**HexCer 18:2;O2/22:0**

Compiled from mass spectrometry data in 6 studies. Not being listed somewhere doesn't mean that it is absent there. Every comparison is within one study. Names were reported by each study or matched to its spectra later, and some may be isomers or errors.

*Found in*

- blood plasma (Homo sapiens); 2 studies
- Ramos cells (Homo sapiens); 1 study
- blood serum (Homo sapiens); 1 study
- blood serum (Mus musculus); 1 study
- milk (Mus musculus); 1 study

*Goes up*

- human Ramos Burkitt lymphoma cells | oligomycin (1 µM overnight) vs untreated, wild type | 2× (n=4)

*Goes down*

- human EDTA blood plasma from adults in HLA-identical sibling stem cell transplant pairs | transplant recipients at acute GVHD onset vs healthy sibling donors | 1.6× (n=26)
- serum of hospitalized COVID-19 patients | moderate vs mild COVID-19 | 1.7× (n=16)
- serum of hospitalized COVID-19 patients | severe vs mild COVID-19 | 1.7× (n=17)